# 5-Hydroxy-2-methylpyridine sulfate

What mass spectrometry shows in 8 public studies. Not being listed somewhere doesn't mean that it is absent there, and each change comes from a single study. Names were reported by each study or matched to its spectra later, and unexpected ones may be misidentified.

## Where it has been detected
- blood plasma (Homo sapiens)	4 studies
- blood serum (Homo sapiens)	3 studies
- urine (Homo sapiens)	1 study

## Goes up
- urine (spot and 24-h) of adults in an inpatient feeding trial | ultra-processed diet vs unprocessed diet (2 weeks each, crossover) | 5.6x (n=20)